Title: Metabolites in cultured primary rat hepatocytes under DMSO solvent control (negative ion mode)

Cryopreserved hepatocytes from male Wistar rats were plated on collagen and cultured for 24 h with 0.1% DMSO. This was the solvent control for tests of the mitochondrial complex I inhibitor tebufenpyrad. Cell lysates were analysed by untargeted LC-MS in negative ion mode.

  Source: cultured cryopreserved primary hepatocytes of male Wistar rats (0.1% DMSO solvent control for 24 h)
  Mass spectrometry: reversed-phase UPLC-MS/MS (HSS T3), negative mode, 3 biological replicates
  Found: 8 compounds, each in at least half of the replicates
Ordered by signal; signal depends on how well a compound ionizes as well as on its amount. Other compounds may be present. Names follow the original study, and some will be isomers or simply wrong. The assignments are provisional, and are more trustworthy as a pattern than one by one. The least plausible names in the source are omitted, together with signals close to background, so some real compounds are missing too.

rank	metabolite
1	LPE 18:0
2	2-Hydroxystearic acid
3	LPE 16:0
4	Palmitic acid
5	3-Hydroxydecanoic acid
6	2-Hydroxypalmitic acid
7	EPA
8	Docosahexaenoic acid

The detected compounds are all lipids: lysophosphatidylethanolamines, saturated and hydroxylated fatty acids, and the omega-3 fatty acids EPA and DHA.